Colon tissue metabolites in DSS-induced colitis versus healthy mice

Male C57BL/6 mice were given 2.5% dextran sulfate sodium (DSS) in drinking water for 7 days to induce colitis, and healthy controls received plain water. DSS damages the colonic epithelial barrier, which triggers inflammation and immune cell infiltration resembling human ulcerative colitis. Both groups received water by gavage from day 4, and colon tissue collected on day 11 was analysed by untargeted LC-MS/MS.

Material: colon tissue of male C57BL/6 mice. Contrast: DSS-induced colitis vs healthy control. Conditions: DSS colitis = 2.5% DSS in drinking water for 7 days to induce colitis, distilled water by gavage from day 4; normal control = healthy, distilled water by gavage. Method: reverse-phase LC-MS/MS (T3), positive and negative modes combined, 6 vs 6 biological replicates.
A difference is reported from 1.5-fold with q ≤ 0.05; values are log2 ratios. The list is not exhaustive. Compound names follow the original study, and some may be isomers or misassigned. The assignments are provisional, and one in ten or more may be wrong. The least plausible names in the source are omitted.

Of 362 compounds tested, 46 were higher and 41 lower in “DSS colitis” than in “normal control”.

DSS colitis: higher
metabolite	log2 fold change	same direction in	q
p-Cresol sulfate	+4.9	6/6	0.002
Corticosterone	+3.1	6/6	0.0002
Allantoin	+2.8	6/6	0.0007
Indolelactic acid	+2.8	6/6	0.001
LPE 22:5	+2.6	5/6	0.01
PC 16:0_20:4	+2.6	6/6	0.003
Itaconic acid	+2.5	5/6	0.05
Deoxyguanosine	+2.4	6/6	0.005
Deoxycytidine	+2.4	6/6	0.008
5-Hydroxyindoleacetic acid	+2.2	6/6	0.003
Ile-Ala	+2.1	6/6	0.04
Uridine	+2.1	6/6	0.004
N-Acetylglutamic acid	+2.1	6/6	0.006
Indoxyl sulfate	+2.0	6/6	0.006
Thymidine	+2.0	6/6	0.02
Cytosine	+2.0	6/6	0.02
Val-Phe	+1.9	6/6	0.03
5-Methyluridine	+1.9	6/6	0.04
Isolithocholic acid	+1.8	6/6	0.008
Ribose	+1.7	6/6	0.005
Uric acid	+1.6	6/6	0.009
Maltose	+1.6	6/6	0.02
Phenylacetylglycine	+1.6	6/6	0.03
3-Hydroxy-3-methylglutaric acid	+1.5	6/6	0.006
Methionine sulfoxide	+1.5	6/6	0.03
Aconitic acid	+1.5	6/6	0.002
Stearoyl ethanolamide	+1.5	6/6	0.004
Glutamine	+1.5	6/6	0.04
Pseudouridine	+1.4	6/6	0.002
Ergothioneine	+1.4	5/6	0.04
Glycolic acid	+1.4	6/6	0.02
Isopentenyl pyrophosphate	+1.4	6/6	0.03
Cer 18:1;O2/16:0	+1.2	6/6	0.04
Anthranilic acid	+1.2	6/6	0.03
N-Acetyltyrosine	+1.1	5/6	0.04
Cholesterol sulfate	+1.1	5/6	0.04
PG 16:0_18:1	+1.1	6/6	0.03
Asp-Pro	+1.1	6/6	0.04
Thr-His	+1.0	6/6	0.04
Adenosine	+1.0	6/6	0.04
PI 16:0_18:1	+1.0	6/6	0.007
cAMP	+1.0	6/6	0.04
N-Acetylphenylalanine	+1.0	6/6	0.009
Palmitoylethanolamide	+0.9	6/6	0.02
AMP	+0.8	6/6	0.04
LPC 22:4	+0.6	6/6	0.03

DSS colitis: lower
molecule	log2 fold change	same direction in	q
Glutathione	-6.1	6/6	0.004
Xanthine	-5.1	6/6	0.001
S-Adenosylmethionine	-4.0	6/6	0.002
Glycerophosphoric acid	-3.9	6/6	0.005
3,7-Dihydroxy-12-oxocholanoic acid	-3.8	6/6	0.003
Glycerophosphocholine	-3.7	6/6	0.002
beta-Muricholic acid	-3.1	6/6	0.003
Cholic acid	-3.1	6/6	0.01
Met-Thr	-3.1	6/6	0.0006
Pyridoxamine 5'-phosphate	-3.0	6/6	0.002
Inosine	-2.9	6/6	0.009
Phosphocholine	-2.9	6/6	0.004
Hyodeoxycholic acid	-2.8	6/6	0.01
Hypoxanthine	-2.8	6/6	0.007
Taurolithocholic acid	-2.7	6/6	0.001
Phosphoenolpyruvic acid	-2.6	6/6	0.003
LPC O-18:1	-2.5	6/6	0.006
Glycerophosphoglycerol	-2.4	6/6	0.009
Ala-Tyr	-2.4	6/6	0.03
Glucose 6-phosphate	-2.4	6/6	0.003
Sedoheptulose 7-phosphate	-2.3	6/6	0.01
Indole-3-acetic acid	-2.3	6/6	0.04
3-Hydroxy-7,12-dioxocholanoic acid	-2.2	6/6	0.04
Ribose 5-phosphate	-2.2	6/6	0.01
2'-Deoxyinosine	-2.1	6/6	0.001
Isocitric acid	-2.0	5/6	0.02
FA 18:1	-2.0	6/6	0.003
Phosphoethanolamine	-1.9	6/6	0.002
MG 18:2	-1.8	6/6	0.04
PE 18:1_18:1	-1.6	6/6	0.01
3-Hydroxydecanoic acid	-1.5	6/6	0.01
Biliverdin	-1.4	6/6	0.01
CAR 16:0	-1.4	6/6	0.03
12,13-DiHOME	-1.4	5/6	0.04
FA 16:1	-1.3	6/6	0.006
Myristic acid	-1.3	6/6	0.03
Ureidopropionic acid	-1.2	6/6	0.02
Palmitic acid	-1.2	6/6	0.007
FAD	-1.2	6/6	0.006
Asp-Asp	-1.2	6/6	0.008
3-Hydroxyoctanoic acid	-1.1	6/6	0.03

Colitic tissue shows more itaconic acid, a metabolite made by activated macrophages, and more of the purine oxidation products uric acid and allantoin, while xanthine and hypoxanthine fall. Glutathione, S-adenosylmethionine and several sugar phosphates are strongly lower, and gut microbial co-metabolites such as p-cresol sulfate and indoxyl sulfate rise, as do several deoxynucleosides. Inflamed, ulcerated colon contains many infiltrating immune cells and damaged epithelium, so part of this shift reflects a change in tissue makeup.